Title: Metabolites in maturing Nipponbare rice grains at 42 versus 28 days after flowering

Whole grains of the japonica rice cultivar Nipponbare were harvested from field-grown plants, freeze-dried, extracted with 80% methanol and profiled by reverse-phase liquid chromatography–mass spectrometry in positive ion mode. Between 28 and 42 days after flowering the grain completes desiccation and enters dormancy.

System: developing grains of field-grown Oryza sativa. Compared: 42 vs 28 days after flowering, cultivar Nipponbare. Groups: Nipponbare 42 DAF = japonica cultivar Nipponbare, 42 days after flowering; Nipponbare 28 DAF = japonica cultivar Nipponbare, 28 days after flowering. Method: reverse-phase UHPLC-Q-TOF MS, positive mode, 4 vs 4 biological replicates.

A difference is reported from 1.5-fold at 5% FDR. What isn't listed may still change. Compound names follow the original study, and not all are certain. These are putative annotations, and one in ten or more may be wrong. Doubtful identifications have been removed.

Of 54 compounds tested, 6 were higher and 7 lower in “Nipponbare 42 DAF” than in “Nipponbare 28 DAF”.

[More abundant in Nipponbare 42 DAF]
name	fold
Phytocassane C	2.8-fold
Carnitine	1.8-fold
Glycerophosphocholine	1.6-fold
Cytosine	1.5-fold
Methionine	1.5-fold
Proline	1.5-fold

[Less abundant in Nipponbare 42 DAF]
name	fold
5'-Methylthioadenosine	2.6-fold
Cystine	1.8-fold
Pyridoxine	1.7-fold
Argininosuccinic acid	1.6-fold
1-Aminocyclopropanecarboxylic acid	1.6-fold
Pantothenic acid	1.6-fold
Tricin	1.5-fold

Changes at this late stage are modest. The diterpenoid phytoalexin phytocassane C rises nearly threefold, while 5'-methylthioadenosine, a by-product of polyamine and ethylene synthesis, falls.